Title: Arg-Leu

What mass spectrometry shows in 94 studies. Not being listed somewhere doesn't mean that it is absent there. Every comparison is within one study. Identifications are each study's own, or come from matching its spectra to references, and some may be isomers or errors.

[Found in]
feces (Mus musculus); 13 studies
feces (Homo sapiens); 11 studies
colon contents (Mus musculus); 5 studies
intestinal contents (Mus musculus); 3 studies
leaf (Arabidopsis thaliana); 2 studies
cecal contents (Gallus gallus); 2 studies
saliva (Homo sapiens); 2 studies
tumor-associated macrophages (Mus musculus); 2 studies
feces (Rattus norvegicus); 2 studies
intestinal contents (Acrossocheilus fasciatus); 1 study
feces (Andrias davidianus); 1 study
abdomen (Apis mellifera); 1 study
leaf (Arabidopsis thaliana with Botrytis cinerea); 1 study
leaf (Arabidopsis thaliana with Pseudomonas syringae); 1 study
leaf (Arachis hypogaea); 1 study
fruiting body (Auricularia heimuer); 1 study
midgut (Bombyx mori); 1 study
blood serum (Bos taurus); 1 study
jejunal contents (Bos taurus); 1 study
antler tip mesenchyme (Cervus nippon); 1 study
cultured cells (Chlorella); 1 study
pistil (Clematis); 1 study
cultured cells (Coscinodiscus granii with Lagenisma coscinodisci); 1 study
hindgut (Cyprinus carpio); 1 study
hindgut (Cyprinus carpio with Aeromonas hydrophila); 1 study
intestinal contents (Cyprinus carpio); 1 study
intestine (Danio rerio); 1 study
mycelium (Diaporthe nobilis with Bacillus velezensis); 1 study
mycelium (Fusarium oxysporum); 1 study
cecum (Gallus gallus); 1 study
liver (Gallus gallus); 1 study
leaf (Glycine max); 1 study
root (Glycine max); 1 study
seed (Glycine max); 1 study
stem (Glycine max); 1 study
myometrium (Homo sapiens); 1 study
HK-2 cells (Homo sapiens); 1 study
HEK293 cells (Homo sapiens); 1 study
breast milk (Homo sapiens); 1 study
skin fibroblasts (Homo sapiens); 1 study
seminal plasma (Homo sapiens); 1 study
semen (Homo sapiens); 1 study
intestinal contents (Larimichthys crocea); 1 study
heart (Mus musculus); 1 study
cecal contents (Mus musculus); 1 study
feces (Mus musculus with Rhizopus microsporus); 1 study
hepatocellular carcinoma (Mus musculus); 1 study
feces (Mus musculus with Saccharomyces boulardii); 1 study
intestine (Mus musculus); 1 study
colonic contents (Mus musculus); 1 study
gut contents (Mus musculus); 1 study
intestinal contents (Mus musculus with Escherichia coli); 1 study
root (Nicotiana tabacum); 1 study
cultured cells (Nostoc sp.); 1 study
rumen fluid (Ovis aries); 1 study
leaf (Populus deltoides); 1 study
phloem (Populus deltoides); 1 study
cecal contents (Rattus norvegicus); 1 study
colon (Rattus norvegicus); 1 study
esophagus (Rattus norvegicus); 1 study
feces (Rhinolophus ferrumequinum); 1 study
cultured cells (Salmonella enterica); 1 study
liver (Silurus meridionalis); 1 study
intestinal contents (Siniperca chuatsi); 1 study
fruit (Solanum lycopersicum); 1 study

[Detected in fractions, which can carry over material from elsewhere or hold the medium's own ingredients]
cultured cells, culture medium (Akkermansia muciniphila); 1 study
cultured cells, culture medium (Enterococcus faecium); 1 study
leaf, nanovesicles (Eruca vesicaria subsp. sativa); 1 study
cultured cells, culture medium (Limosilactobacillus fermentum); 1 study
cultured cells, culture medium (Saccharomyces cerevisiae); 1 study
cultured cells, culture medium (Weissella confusa); 1 study
synthetic bacterial community culture, culture medium (microbial community); 1 study

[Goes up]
colonic contents of male C57BL/6 mice | DSS-induced colitis vs healthy | 4.8x (n=8)
feces of male C57BL/6N mice | 1% mucin in drinking water (1 month) vs normal water | 7.4x (n=5)

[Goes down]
cecal contents of mice | intestinal Muc2 knockout vs wild type, both with cerulein-induced acute pancreatitis | 1.9x (n=5)
culture supernatant of Saccharomyces cerevisiae F23 vs culture supernatant of Weissella confusa AR1038 grown in YPDM, filter-sterilized | after vs before S. cerevisiae F23 cultivation in Weissella-conditioned medium | 20x (n=3)
DMEM/F12 culture medium | E. coli-conditioned vs fresh DMEM/F12 medium | 25x (n=5)
feces of mice | DSS-induced colitis vs healthy | 2.8x (n=9)
leaves of Populus deltoides 'Shalinyang' poplar trees | Asian longhorned beetle adult feeding (48 h) vs no beetles | 21x (n=3)
roots of Glycine max plants at 85 days | high-protein low-oil substitution line vs Suinong14 | 2.7x (n=6)
seminal plasma of men | gonadotropin-treated idiopathic hypogonadotropic hypogonadism vs healthy | 3.9x (n=13)